Title: Small polar metabolites in healthy human liver from adolescents and young adults (HILIC positive-mode LC-MS)

These are resected liver samples from children and young people without liver disease, collected from several sources as controls for a study of Fontan-associated liver disease. The tissue was homogenized in cold methanol and profiled by untargeted hydrophilic-interaction chromatography with high-resolution mass spectrometry in positive ion mode. Compounds were identified by database and spectral library matching.

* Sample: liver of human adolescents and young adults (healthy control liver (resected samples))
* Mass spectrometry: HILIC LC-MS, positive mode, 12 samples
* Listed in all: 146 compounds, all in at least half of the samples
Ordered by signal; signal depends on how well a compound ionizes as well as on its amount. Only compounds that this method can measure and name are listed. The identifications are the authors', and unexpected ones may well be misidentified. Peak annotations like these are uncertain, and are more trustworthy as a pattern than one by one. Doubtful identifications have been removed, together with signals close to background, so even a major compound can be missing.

1. Adenosine
2. Glutathione
3. Ophthalmic acid
4. Nicotinamide
5. CAR 18:2
6. SM 34:1;O2
7. Tryptophan
8. Threonine
9. LPE 18:1
10. Isoleucine
11. Proline
12. Leucine
13. Leu-Val
14. CAR 18:0
15. Dimethylglycine
16. Methionine
17. Pipecolic acid
18. Pantothenic acid
19. Phosphoethanolamine
20. 3-Hydroxyisovalerylcarnitine
21. Aspartic acid
22. gamma-Glu-Cys
23. Cystine
24. Adenine
25. Pro-Leu
26. NAD+
27. SM 18:1;O2/22:1
28. Ergothioneine
29. Glycocholic acid
30. 1-Methylimidazoleacetic acid
31. Guanine
32. PC 16:0_18:3
33. Citrulline
34. CAR 14:1
35. Lysine
36. Hypoxanthine
37. gamma-Glu-Leu
38. Asparagine
39. Val-Val
40. LPC 20:3
41. ADP
42. gamma-Glu-Glu
43. SM 18:1;O2/20:0
44. Deoxycarnitine
45. LPC 17:0
46. Ala-Pro
47. PI 16:0_18:1
48. Guanidoacetic acid
49. gamma-Glu-Gln
50. Valine
51. Serine
52. UMP
53. Kynurenine
54. SM 18:1;O2/18:0
55. Leu-Leu
56. CAR 12:1
57. His-Leu
58. Cystathionine
59. Carnosine
60. CAR 5:1
61. Inosine
62. Hercynine
63. Sphingosine
64. CAR 14:0
65. Ala-Gln
66. CAR 14:2
67. Pyridoxamine
68. Arginine
69. Thr-Pro
70. Ser-Thr
71. CDP-ethanolamine
72. LPC O-18:1
73. Pyroglutamic acid
74. Pro-Gln
75. N1-Methyl-2-pyridone-5-carboxamide
76. Pyridoxine
77. Leu-Pro
78. Creatine
79. LPC
80. Ser-His
81. Pro-Ser
82. 4-Guanidinobutanoic acid
83. Phosphocreatine
84. AMP
85. Methionine sulfoxide
86. Gly-Pro
87. N6-Acetyllysine
88. Xanthine
89. N-Acetylarginine
90. Glycerol 3-phosphate
91. Dihydrothymine
92. Val-Ser
93. gamma-Glu-Val
94. Pro-Pro
95. Methylimidazoleacetic acid
96. CAR 4:0;OH
97. LPC P-16:0
98. Carnitine
99. Dihydrouridine
100. Ser-Ser
101. UDP
102. CAR 12:0
103. Glutamine
104. LPC O-16:0
105. Phe-Gln
106. Saccharopine
107. 1-Methylhistidine
108. Pro-Hyp
109. Glycine
110. Phosphoserine
111. Taurine
112. Xanthosine
113. Hypotaurine
114. 3-Hydroxydecanoylcarnitine
115. gamma-Glu-Tyr
116. Glucosamine 6-phosphate
117. PC O-16:0_18:2
118. Choline
119. Glutamic acid
120. CMP-N-acetylneuraminic acid
121. CAR 2:0
122. N1-Acetylspermidine
123. Sphinganine
124. Phe-Arg
125. Cysteinesulfinic acid
126. Homoarginine
127. Pro-Phe
128. Histidine
129. Pantetheine 4'-phosphate
130. Pro-Met
131. Fructose 6-phosphate
132. Cytidine
133. N-Acetylmethionine
134. Biotin
135. Cysteine
136. Ser-Asp
137. ATP
138. Glycerophosphoethanolamine
139. Trimethylamine N-oxide
140. GDP
141. 3-Methylglutarylcarnitine
142. Stearoyl ethanolamide
143. Palmitamide
144. Tyrosine
145. Uridine or Pseudouridine
146. EPA

Glutathione and its analogue ophthalmic acid rank near the top, together with the precursor gamma-glutamylcysteine and several other gamma-glutamyl dipeptides. Acylcarnitines, free amino acids and a conjugated bile acid, glycocholic acid, are also prominent, as expected for liver.